PC 22:6_34:6

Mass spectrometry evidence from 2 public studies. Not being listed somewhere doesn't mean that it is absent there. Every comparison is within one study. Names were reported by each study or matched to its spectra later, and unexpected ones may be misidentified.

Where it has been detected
• eye (Mus musculus): 1 study
• retina (Mus musculus): 1 study

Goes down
• oxygen-induced retinopathy vs normal development, postnatal day 12, in retinas of C57BL/6J mouse pups: 1.8x (n=6)
• oxygen-induced retinopathy vs normal development, postnatal day 17, in retinas of C57BL/6J mouse pups: 1.6x (n=6)